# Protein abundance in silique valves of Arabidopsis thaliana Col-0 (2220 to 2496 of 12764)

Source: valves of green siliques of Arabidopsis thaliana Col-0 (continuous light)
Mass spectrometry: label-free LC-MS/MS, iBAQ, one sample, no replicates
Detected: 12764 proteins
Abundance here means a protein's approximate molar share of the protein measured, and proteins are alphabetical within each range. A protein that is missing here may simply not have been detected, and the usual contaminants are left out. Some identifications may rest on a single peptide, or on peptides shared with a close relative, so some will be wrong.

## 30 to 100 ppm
symbol	accession	protein name
ABCI7	Q9LQK7	Protein ABCI7, chloroplastic
ACA10	Q9SZR1	Calcium-transporting ATPase 10, plasma membrane-type
ACLB-1	Q9C522	ATP-citrate synthase beta chain protein 1
AL4	O81488	PHD finger protein ALFIN-LIKE 4
ALY1	Q8L773	THO complex subunit 4A
ANN4	Q9ZVJ6	Annexin D4
AP2M	O23140	AP-2 complex subunit mu
APS2	Q43870	ATP sulfurylase 2
ARAC5	Q38937	Rac-like GTP-binding protein ARAC5
ASE2	Q9STG9	Amidophosphoribosyltransferase 2, chloroplastic
At1g04850	AT1G04850	UBA domain-containing protein
At1g14345	AT1G14345	NAD(P)-linked oxidoreductase superfamily protein
At1g14450	Q9M9R9	NADH dehydrogenase [ubiquinone] 1 beta subcomplex subunit 3-B
At1g16350	Q9SA34	Inosine-5'-monophosphate dehydrogenase 2
At1g17030	AT1G17030	Uncharacterized protein At1g17030/F20D23_27
At1g19480	AT1G19480	HhH-GPD domain-containing protein
At1g20880	AT1G20880	RNA-binding (RRM/RBD/RNP motifs) family protein
At1g21770	AT1G21770	Acyl-CoA N-acyltransferases (NAT) superfamily protein
At1g22280	Q9LME4	Probable protein phosphatase 2C 9
At1g26850	B9DFI7	Probable methyltransferase PMT2
AT1G42470	AT1G42470	
At1g52600	AT1G52600	Signal peptidase complex catalytic subunit SEC11
At1g54220	Q5M729	Dihydrolipoyllysine-residue acetyltransferase component 3 of pyruvate dehydrogenase complex, mitochondrial
At1g56580	AT1G56580	(thale cress) hypothetical protein
At1g62640	P49243	Beta-ketoacyl-[acyl-carrier-protein] synthase III, chloroplastic
At1g63010	Q2V4F9	SPX domain-containing membrane protein At1g63010
At1g64330	AT1G64330	At1g64330
At1g65295	AT1G65295	Ubiquitin carboxyl-terminal hydrolase
At1g67350	AT1G67350	At1g67350
At1g69460	Q8VY92	Transmembrane emp24 domain-containing protein p24delta10
At1g70570	AT1G70570	Anthranilate phosphoribosyltransferase
At1g75680	Q8LCP6	Endoglucanase 10
At1g77670	AT1G77670	At1g77670
At1g77710	Q9CA23	Ubiquitin-fold modifier 1
At2g05310	AT2G05310	Transmembrane protein
At2g18770	AT2G18770	Signal recognition particle receptor subunit beta
At2g21820	AT2G21820	At2g21820
At2g23390	AT2G23390	Uncharacterized protein
At2g24580	Q9SJA7	Probable sarcosine oxidase
At2g25970	AT2G25970	K Homology domain-containing protein
At2g27290	AT2G27290	At2g27290
At2g33590	AT2G33590	CRL1
At2g33845	AT2G33845	Expressed protein
At2g35605	AT2G35605	(thale cress) hypothetical protein
At2g39960	P58684	Signal peptidase complex subunit 2
At2g40290	Q9SIZ2	Eukaryotic translation initiation factor 2 subunit alpha homolog
At2g45060	AT2G45060	Alanine-tRNA ligase
At2g46100	AT2G46100	(thale cress) hypothetical protein
At3g03980	Q9SQR4	NADPH-dependent aldehyde reductase-like protein, chloroplastic
At3g04600	Q9SR15	Tryptophan--tRNA ligase, cytoplasmic
AT3G05000	AT3G05000	
AT3G09980	AT3G09980	
At3g10130	Q9SR77	Heme-binding-like protein At3g10130, chloroplastic
AT3G11070	AT3G11070	
At3g14620	AT3G14620	Putative cytochrome P450
At3g15750	AT3G15750	Essential protein Yae1, N-terminal
At3g16190	Q93Z51	Probable inactive nicotinamidase At3g16190
At3g20680	AT3G20680	(thale cress) hypothetical protein
At3g23300	Q8H118	Probable methyltransferase PMT1
At3g52920	AT3G52920	Uncharacterized protein At3g52920
At3g53180	AT3G53180	Nodulin / glutamate-ammonia ligase-like protein
At3g53470	AT3G53470	2,3-bisphosphoglycerate-independent phosphoglycerate mutase
At3g53950	AT3G53950	Aldehyde oxidase GLOX
At3g53980	AT3G53980	(thale cress) hypothetical protein
At3g54440	AT3G54440	beta-galactosidase
At3g56060	AT3G56060	Glucose-methanol-choline oxidoreductase N-terminal domain-containing protein
AT3G61980	AT3G61980	
At3g62730	AT3G62730	Desiccation-like protein
At4g01130	Q9M153	GDSL esterase/lipase At4g01130
At4g09040	AT4G09040	Uncharacterized protein AT4g09040
At4g12340	AT4G12340	AT4g12340/T4C9_180
At4g13180	AT4G13180	Uncharacterized protein
At4g14930	AT4G14930	(thale cress) hypothetical protein
At4g15545	Q93W28	Uncharacterized protein At4g15545
At4g24930	Q9SW33	Thylakoid lumenal 17.9 kDa protein, chloroplastic
At4g27020	AT4G27020	AT4g27020/F10M23_360
At4g27450	AT4G27450	(thale cress) hypothetical protein
At4g28400	Q93YW5	Probable protein phosphatase 2C 58
At4g29490	AT4G29490	Xaa-Pro dipeptidase
At4g35785	AT4G35785	RNA-binding (RRM/RBD/RNP motifs) family protein
At4g37310	AT4G37310	Cytochrome P450 like protein
AT5G04750	AT5G04750	
AT5G05480	AT5G05480	
At5g10460	AT5G10460	At5g10460
At5g10830	AT5G10830	(thale cress) hypothetical protein
At5g11330	AT5G11330	FAD-binding domain-containing protein
At5g11420	Q9LYE7	BIIDXI-like protein At5g11420
At5g12110	Q84WM9	Elongation factor 1-beta 1
At5g14260	AT5G14260	Uncharacterized protein At5g14260
At5g19860	AT5G19860	Uncharacterized protein
At5g20660	AT5G20660	Zn-dependent exopeptidases superfamily protein
AT5G22460	AT5G22460	
At5g24710	AT5G24710	Uncharacterized protein At5g24710
AT5G25757	AT5G25757	
At5g25770	AT5G25770	Alpha/beta-Hydrolases superfamily protein
At5g27390	AT5G27390	PsbP C-terminal domain-containing protein
At5g27670	Q94F49	Probable histone H2A.5
At5g40450	AT5G40450	Uncharacterized protein At5g40450
At5g42250	Q9FH04	Alcohol dehydrogenase-like 7
At5g42570	AT5G42570	Endoplasmic reticulum transmembrane protein
At5g44320	AT5G44320	Eukaryotic translation initiation factor 3 subunit D
At5g45170	AT5G45170	Haloacid dehalogenase-like hydrolase (HAD) superfamily protein
At5g46070	AT5G46070	Uncharacterized protein At5g46070
At5g48020	AT5G48020	2-oxoglutarate (2OG) and Fe(II)-dependent oxygenase superfamily protein
At5g48960	AT5G48960	HAD-superfamily hydrolase, subfamily IG, 5'-nucleotidase
At5g49215	AT5G49215	Pectin lyase-like superfamily protein
At5g49555	AT5G49555	Pyridine nucleotide-disulfide oxidoreductase domain-containing protein 2
At5g60460	AT5G60460	Protein transport protein Sec61 subunit beta
At5g67150	AT5G67150	HXXXD-type acyl-transferase family protein
At5g67490	AT5G67490	Succinate dehydrogenase assembly factor 4, mitochondrial
ATEXO70D2	AT1G54090	
ATG3	Q0WWQ1	Autophagy-related protein 3
ATG8A	Q8LEM4	Autophagy-related protein 8a
ATR2	Q9SUM3	NADPH--cytochrome P450 reductase 2
BAM1	Q9LIR6	Beta-amylase 1, chloroplastic
BGLU16	Q9M1D0	Beta-glucosidase 16
BGLU42	Q9FIW4	Beta-glucosidase 42
BHLH81	Q9M0R0	Transcription factor bHLH81
BSK5	Q9FIL1	Serine/threonine-protein kinase BSK5
CARB	Q42601	Carbamoyl phosphate synthase arginine-specific large chain, chloroplastic
CCT5	O04450	T-complex protein 1 subunit epsilon
CDI	Q9XIP8	Protein CDI
CGS1	P55217	Cystathionine gamma-synthase 1, chloroplastic
CHAT	Q9SRQ2	(Z)-3-hexen-1-ol acetyltransferase
CHC1	Q0WNJ6	Clathrin heavy chain 1
CHI-B	P19171	Basic endochitinase B
CKA4	O64816	Casein kinase II subunit alpha-4, chloroplastic
CLPP3	Q9SXJ6	ATP-dependent Clp protease proteolytic subunit 3, chloroplastic
CML35	P30188	Probable calcium-binding protein CML35
COX6A	Q9T070	Cytochrome c oxidase subunit 6a, mitochondrial
CPA	Q8VYF5	N-carbamoylputrescine amidase
CSP4	Q38896	Cold shock domain-containing protein 4
CXE7	Q9ZQ91	Probable carboxylesterase 7
CYB561A	Q8L856	Transmembrane ascorbate ferrireductase 1
CYP19-2	Q9SKQ0	Peptidyl-prolyl cis-trans isomerase CYP19-2
CYP81D1	Q9FG65	Cytochrome P450 81D1
CYSD2	Q9SXS7	Bifunctional L-3-cyanoalanine synthase/cysteine synthase D2
DCP5	Q9C658	Protein decapping 5
DIR5	Q9SH66	Dirigent protein 5
DLD	Q94AX4	D-lactate dehydrogenase [cytochrome], mitochondrial
ECHIA	Q6NL24	Probable enoyl-CoA hydratase 1, peroxisomal
EDD1	Q8L785	Glycine--tRNA ligase, chloroplastic/mitochondrial 2
EIF2B	Q41969	Eukaryotic translation initiation factor 2 subunit beta
EMB2768	Q9M876	Tyrosine--tRNA ligase, chloroplastic/mitochondrial
EMB86	Q9FFC7	Alanine--tRNA ligase, chloroplastic/mitochondrial
ERF1-2	Q9LPV8	Eukaryotic peptide chain release factor subunit 1-2
EXPB3	Q9M0I2	Expansin-B3
FAHD1	Q93ZE5	Oxaloacetate tautomerase FAHD1, mitochondrial
FAX1	Q93V66	Protein FATTY ACID EXPORT 1, chloroplastic
FAX2	Q94A32	Protein FATTY ACID EXPORT 2, chloroplastic
FBA4	F4KGQ0	Fructose-bisphosphate aldolase 4, cytosolic
FKBP18	Q9LM71	Peptidyl-prolyl cis-trans isomerase FKBP18, chloroplastic
FMOGS-OX1	Q9SS04	Flavin-containing monooxygenase FMO GS-OX1
FMOGS-OX4	Q93Y23	Flavin-containing monooxygenase FMO GS-OX4
G6PD1	Q43727	Glucose-6-phosphate 1-dehydrogenase 1, chloroplastic
GAE6	Q9LIS3	UDP-glucuronate 4-epimerase 6
GASA10	Q8LFM2	Gibberellin-regulated protein 10
GATA	Q9LI77	Glutamyl-tRNA(Gln) amidotransferase subunit A, chloroplastic/mitochondrial
GATB	Q9FV81	Glutamyl-tRNA(Gln) amidotransferase subunit B, chloroplastic/mitochondrial
GET3D	Q6DYE4	ATPase GET3D, chloroplastic
GRDP2	Q9SZJ2	Glycine-rich domain-containing protein 2
GRF5	P42645	14-3-3-like protein GF14 upsilon
GSTT1	Q9ZRT5	Glutathione S-transferase T1
GSTU16	Q9XIF8	Glutathione S-transferase U16
GSTU7	Q9ZW24	Glutathione S-transferase U7
HEME1	Q93ZB6	Uroporphyrinogen decarboxylase 1, chloroplastic
HIPP39	O03982	Heavy metal-associated isoprenylated plant protein 39
HISN1B	Q8GSJ1	ATP phosphoribosyltransferase 2, chloroplastic
HON5	AT1G48620	
HOP1	Q9LNB6	Hsp70-Hsp90 organizing protein 1
HST	Q9FI78	Shikimate O-hydroxycinnamoyltransferase
HY2	Q9SR43	Phytochromobilin:ferredoxin oxidoreductase, chloroplastic
ILL1	P54969	IAA-amino acid hydrolase ILR1-like 1
IMDH3	Q9SA14	3-isopropylmalate dehydrogenase 3, chloroplastic
IPP1	Q38929	Isopentenyl-diphosphate Delta-isomerase I, chloroplastic
KIN10	Q38997	SNF1-related protein kinase catalytic subunit alpha KIN10
KNAT4	P48001	Homeobox protein knotted-1-like 4
LPCAT1	F4IDU4	Lysophospholipid acyltransferase 1
LSF2	Q9SRK5	Phosphoglucan phosphatase LSF2, chloroplastic
LTP6	Q9LDB4	Non-specific lipid-transfer protein 6
LTPG13	O64864	Non-specific lipid transfer protein GPI-anchored 13
Mge2	Q8LB47	GrpE protein homolog 2, mitochondrial
MLP28	Q9SSK9	MLP-like protein 28
MOCS2	O22827	Molybdopterin synthase catalytic subunit
MPPalpha2	O04308	Probable mitochondrial-processing peptidase subunit alpha-2, chloroplastic/mitochondrial
MSBP2	Q9M2Z4	Membrane steroid-binding protein 2
MSI1	O22467	Histone-binding protein MSI1
NAA15	Q8VZM1	N-terminal acetyltransferase A complex auxiliary subunit NAA15
NADP-ME1	O82191	NADP-dependent malic enzyme 1
NCA1	Q9M2V1	Protein NCA1
ndhJ	P56754	NAD(P)H-quinone oxidoreductase subunit J, chloroplastic
ndhM	Q2V2S7	NAD(P)H-quinone oxidoreductase subunit M, chloroplastic
ndhU	Q84VQ4	NAD(P)H-quinone oxidoreductase subunit U, chloroplastic
NHL10	Q9SJ52	NDR1/HIN1-like protein 10
NPF5.1	Q8VZR7	Protein NRT1/ PTR FAMILY 5.1
OEP64	Q9LVH5	Outer envelope protein 64, chloroplastic
OEP80	Q9C5J8	Outer envelope protein 80, chloroplastic
OPT3	O23482	Oligopeptide transporter 3
OVA4	Q8RXE9	Tryptophan--tRNA ligase, chloroplastic/mitochondrial
P4H1	Q9ZW86	Prolyl 4-hydroxylase 1
P5CSA	P54887	Delta-1-pyrroline-5-carboxylate synthase A
PAP17	Q9SCX8	Purple acid phosphatase 17
PDK	Q9SBJ1	[Pyruvate dehydrogenase (acetyl-transferring)] kinase, mitochondrial
PDLP6	Q9ZU94	Plasmodesmata-located protein 6
PFP-ALPHA2	Q9C9K3	Pyrophosphate--fructose 6-phosphate 1-phosphotransferase subunit alpha 2
PFP-BETA1	Q8W4M5	Pyrophosphate--fructose 6-phosphate 1-phosphotransferase subunit beta 1
PFP-BETA2	F4JGR5	Pyrophosphate--fructose 6-phosphate 1-phosphotransferase subunit beta 2
PGL5	Q8LEV7	Probable 6-phosphogluconolactonase 5
PHB2	Q9ZNT7	Prohibitin-2, mitochondrial
PKP2	Q9FLW9	Plastidial pyruvate kinase 2
PP2AA1	Q38845	Serine/threonine-protein phosphatase 2A 65 kDa regulatory subunit A alpha isoform
PPC4-2	O81716	Probable protein phosphatase 2C 21
PPI1	O23144	Proton pump-interactor 1
PRF5	Q38905	Profilin-5
PRN2	Q9ZW82	Pirin-like protein 2
PRP19A	Q94BR4	Pre-mRNA-processing factor 19 homolog 1
PSA2	O64750	Protein PHOTOSYSTEM I ASSEMBLY 2, chloroplastic
PSD3	A4GNA8	Phosphatidylserine decarboxylase proenzyme 3
PTAC5	A1A6M1	Protein disulfide isomerase pTAC5, chloroplastic
PVA11	Q8VZ95	Vesicle-associated protein 1-1
RABA2C	Q96283	Ras-related protein RABA2c
RABF2B	Q9SN68	Ras-related protein RABF2b
RABG3E	Q9XI98	Ras-related protein RABG3e
RAD23C	Q84L31	Ubiquitin receptor RAD23c
RANGAP1	Q9LE82	RAN GTPase-activating protein 1
RER3	Q9C9Z2	Protein RETICULATA-RELATED 3, chloroplastic
RFNR2	Q9S9P8	Ferredoxin--NADP reductase, root isozyme 2, chloroplastic
RGGA	O23523	RGG repeats nuclear RNA binding protein A
RIN1	Q9FMR9	RuvB-like protein 1
RNS3	P42815	Ribonuclease 3
RPL17	Q9M385	Large ribosomal subunit protein bL17c
RPN8A	O24412	26S proteasome non-ATPase regulatory subunit 7 homolog A
RPP1B	O23095	Large ribosomal subunit protein P1z
RPP2B	Q9SLF7	Large ribosomal subunit protein P2y
RPS20B	Q9STY6	Small ribosomal subunit protein uS10y
SAP130A	AT3G55220	
SBT1.6	O49607	Subtilisin-like protease SBT1.6
SCPL29	Q949Q7	Serine carboxypeptidase-like 29
SEC61G2	AT5G50460	
SGPP	Q9ZVJ5	Haloacid dehalogenase-like hydrolase domain-containing protein Sgpp
SIRB	Q84JH7	Sirohydrochlorin ferrochelatase, chloroplastic
SKD1	Q9ZNT0	Protein SUPPRESSOR OF K(+) TRANSPORT GROWTH DEFECT 1
SLY1	Q9SL48	SEC1 family transport protein SLY1
SMB	AT4G20440	
SOT16	Q9C9D0	Cytosolic sulfotransferase 16
SPDSYN2	O48661	Spermidine synthase 2
SQD1	O48917	UDP-sulfoquinovose synthase, chloroplastic
SR34A	A2RVS6	Serine/arginine-rich splicing factor SR34A
STN7	Q9S713	Serine/threonine-protein kinase STN7, chloroplastic
SYCO	F4IPY2	Cysteine--tRNA ligase, chloroplastic/mitochondrial
SYNO	O48593	Asparagine--tRNA ligase, chloroplastic/mitochondrial
TDT	Q8LG88	Tonoplast dicarboxylate transporter
TDX	Q8VWG7	TPR repeat-containing thioredoxin TDX
TED6	Q8LBX7	Protein TRACHEARY ELEMENT DIFFERENTIATION-RELATED 6
TH1	Q5M731	Thiamine biosynthetic bifunctional enzyme TH1, chloroplastic
THI1	Q38814	Thiamine thiazole synthase, chloroplastic
TIC100	Q8LPR8	Protein TIC 100
TIC214	P56785	Protein TIC 214
TIC32	A2RVM0	Short-chain dehydrogenase TIC 32, chloroplastic
TIC56	Q7Y1W1	Protein TIC 56, chloroplastic
TIF4A-2	P41377	Eukaryotic initiation factor 4A-2
TIM10	Q9ZW33	Mitochondrial import inner membrane translocase subunit TIM10
TOC159	O81283	Translocase of chloroplast 159, chloroplastic
TOL9	Q8L860	TOM1-like protein 9
TPS7	Q9LMI0	Probable alpha,alpha-trehalose-phosphate synthase [UDP-forming] 7
TRN1	Q8H0U4	Transportin-1
TUBA1	P11139	Tubulin alpha-1 chain
TWN2	P93736	Valine--tRNA ligase, mitochondrial 1
UBP12	Q9FPT1	Ubiquitin C-terminal hydrolase 12
UCH3	Q8GWE1	Ubiquitin carboxyl-terminal hydrolase 3
UGGT	Q0WL80	UDP-glucose:glycoprotein glucosyltransferase
UGLYAH	Q8GXV5	(S)-ureidoglycine aminohydrolase
UGT71C4	Q9LML6	Flavonol 3-O-glucosyltransferase UGT71C4
UXS1	Q8VZC0	UDP-glucuronic acid decarboxylase 1
WHY1	Q9M9S3	Single-stranded DNA-binding protein WHY1, chloroplastic
XDH1	Q8GUQ8	Xanthine dehydrogenase 1
Y3IP1	Q9LU01	Ycf3-interacting protein 1, chloroplastic